Metabolites detected in negative-ion mode in hippocampus of aged male mice given human umbilical cord MSCs before laparotomy

Eighteen-month-old male C57BL/6 mice received human umbilical cord-derived mesenchymal stem cells through a tail vein and then had an exploratory laparotomy under isoflurane anesthesia, a model of perioperative neurocognitive disorder. The hippocampus was collected 15 days after surgery, freeze-dried, extracted with cold methanol, acetonitrile and water, and analysed by untargeted reverse-phase liquid chromatography-mass spectrometry in negative-ion mode.

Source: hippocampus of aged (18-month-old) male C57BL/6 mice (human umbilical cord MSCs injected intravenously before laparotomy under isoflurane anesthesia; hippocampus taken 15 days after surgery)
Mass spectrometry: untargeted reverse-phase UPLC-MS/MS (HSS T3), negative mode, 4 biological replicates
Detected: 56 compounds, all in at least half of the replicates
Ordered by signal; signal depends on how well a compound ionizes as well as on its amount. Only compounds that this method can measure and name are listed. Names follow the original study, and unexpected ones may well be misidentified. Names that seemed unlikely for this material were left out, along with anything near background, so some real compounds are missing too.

rank	metabolite
1	N-Acetylaspartic acid
2	Glutamic acid
3	Ascorbic acid
4	Taurine
5	Malic acid
6	Citric acid
7	Glutathione disulfide
8	Inosine
9	Succinic acid
10	GMP
11	N-Acetylaspartylglutamic acid
12	N-Acetylalanine
13	IMP
14	Aspartic acid
15	Pantothenic acid
16	Phosphate
17	Xanthine
18	ADP
19	3-Aminoisobutyric acid
20	Uridine
21	N-Acetylglutamic acid
22	UDP-glucose
23	Fumaric acid
24	Alanine
25	UMP
26	LPC 16:0
27	NAD+
28	N-Acetylneuraminic acid
29	UDP-N-acetylglucosamine
30	GDP
31	NADH
32	Ribose 5-phosphate
33	3-Hydroxybutyric acid
34	Serine
35	Phosphoethanolamine
36	FAD
37	2-Oxoglutaric acid
38	ATP
39	Homocarnosine
40	Glycerol 3-phosphate
41	3-Hydroxy-3-methylglutaric acid
42	LPE 16:0
43	LPI 18:0
44	Uric acid
45	GDP-mannose
46	Tyrosine
47	Glyceric acid
48	Glucosamine 6-phosphate
49	FMN
50	Phenylalanine
51	3-Phosphoglyceric acid
52	LPE 18:2
53	Leucine
54	Glutathione
55	LPE P-16:0
56	5-Hydroxyindoleacetic acid

N-acetylaspartic acid, a metabolite made mainly by neurons, leads the list, followed by glutamate, ascorbate and taurine, all characteristic small molecules of brain tissue. N-acetylaspartylglutamate, the tricarboxylic acid cycle intermediates malate, citrate and succinate, and glutathione disulfide are also prominent. Inosine, IMP and xanthine rank above ATP, which fits the breakdown of adenine nucleotides that takes place between dissection and extraction.